**TG 16:0_16:0_20:4**

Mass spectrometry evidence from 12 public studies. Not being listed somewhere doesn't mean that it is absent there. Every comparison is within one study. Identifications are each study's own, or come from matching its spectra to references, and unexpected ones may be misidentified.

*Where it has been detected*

- liver (Mus musculus): 2 studies
- PANC-1 cells (Homo sapiens): 1 study
- SW1990 cells (Homo sapiens): 1 study
- blood plasma (Mus musculus): 1 study
- skin (Mus musculus): 1 study
- heart (Mus musculus): 1 study
- milk (Mus musculus): 1 study
- kidney (Mus musculus): 1 study
- brain (Mus musculus): 1 study
- retina (Mus musculus): 1 study
- liver (Sus scrofa): 1 study

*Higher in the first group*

- human SU-DHL-6 diffuse large B cell lymphoma cells; ferrostatin-1 plus IKE vs IKE alone (24 h): 1.7-fold (n=3)

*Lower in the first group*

- human SW1990 pancreatic cancer cells; JTC801 (3.5 µM, 12 h) vs untreated: 1.9-fold (n=6)